# 2-C-Methyl-D-erythritol 2,4-cyclodiphosphate

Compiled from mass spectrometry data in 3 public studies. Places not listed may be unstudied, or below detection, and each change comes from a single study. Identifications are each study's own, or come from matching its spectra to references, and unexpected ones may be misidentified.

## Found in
* cultured cells (Acidithiobacillus ferrooxidans): 1 study
* cultured cells (Escherichia coli): 1 study
* leaf (Solanum habrochaites): 1 study
* glandular trichome (Solanum habrochaites): 1 study
* leaf (Solanum lycopersicum): 1 study
* glandular trichome (Solanum lycopersicum): 1 study

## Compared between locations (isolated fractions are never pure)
* Solanum habrochaites; glandular trichomes vs leaves, S. habrochaites LA1777: 5× higher (n=3)